TG 18:2_20:1_22:1

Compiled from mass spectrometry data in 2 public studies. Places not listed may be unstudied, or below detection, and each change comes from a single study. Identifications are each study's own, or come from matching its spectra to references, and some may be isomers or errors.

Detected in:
seed (Arabidopsis thaliana): 1 study
shoot (Arabidopsis thaliana): 1 study

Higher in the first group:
tunicamycin (100 ng/ml) vs DMSO, ire1a ire1b double mutant, in shoots of 14-day-old Arabidopsis thaliana seedlings grown in vitro: 4.2-fold (n=6)
ire1a ire1b double mutant vs wild type, both on tunicamycin, in shoots of 14-day-old Arabidopsis thaliana seedlings grown in vitro: 2.1-fold (n=6)

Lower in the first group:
IRE1A-complemented vs ire1a ire1b double mutant, both on tunicamycin, in shoots of 14-day-old Arabidopsis thaliana seedlings grown in vitro: 1.9-fold (n=6)
IRE1B-complemented vs ire1a ire1b double mutant, both on tunicamycin, in shoots of 14-day-old Arabidopsis thaliana seedlings grown in vitro: 1.7-fold (n=6)